## Val-His

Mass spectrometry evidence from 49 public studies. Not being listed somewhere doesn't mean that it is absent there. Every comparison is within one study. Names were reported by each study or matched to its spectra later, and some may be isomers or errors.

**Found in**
feces (Mus musculus); 11 studies
feces (Homo sapiens); 4 studies
liver (Mus musculus); 3 studies
A549 cells (Homo sapiens); 2 studies
intestinal contents (Larimichthys crocea); 2 studies
longissimus dorsi muscle (Ovis aries); 2 studies
intestinal contents (Acrossocheilus fasciatus); 1 study
cultured cells (Alexandrium pacificum); 1 study
fruiting body (Auricularia heimuer); 1 study
leaf (Avena sativa); 1 study
midgut (Bombyx mori); 1 study
semen (Capra hircus); 1 study
brain (Eleutheronema tetradactylum); 1 study
intestine (Eleutheronema tetradactylum); 1 study
liver (Eleutheronema tetradactylum); 1 study
cecal contents (Gallus gallus); 1 study
cecum (Gallus gallus); 1 study
jejunal contents (Gallus gallus); 1 study
HK-2 cells (Homo sapiens); 1 study
colon (Homo sapiens); 1 study
saliva (Homo sapiens); 1 study
A549 cells (Homo sapiens with Alphainfluenzavirus influenzae); 1 study
feces (Mus musculus with Romboutsia ilealis); 1 study
heart (Mus musculus); 1 study
intestine (Mus musculus); 1 study
longissimus dorsi muscle (Oryctolagus cuniculus); 1 study
gill (Penaeus vannamei); 1 study
intestinal contents (Siniperca chuatsi); 1 study
cultured cells (Staphylococcus aureus); 1 study

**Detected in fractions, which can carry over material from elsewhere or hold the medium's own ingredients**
cell suspension culture, soluble fraction (Arabidopsis thaliana); 1 study
cultured cells, culture medium (Enterococcus faecium); 1 study
cultured cells, culture medium (Limosilactobacillus fermentum); 1 study
cultured cells, culture medium (Rhizopus microsporus); 1 study

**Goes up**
Btg2 knockout vs wild type, both after hepatic ischemia-reperfusion — liver of mice after hepatic ischemia-reperfusion — 3.1x (n=5)

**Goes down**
Newcastle disease virus infection (MOI 3, 24 h) vs mock — human A549 lung carcinoma cells — 1.7x (n=5)
influenza A H1N1 (WSN) infection vs mock — human A549 lung adenocarcinoma cells — 1.6x (n=6)
cefaclor exposure vs no antibiotic — feces of male C57BL/6J mice — 1.7x (n=10)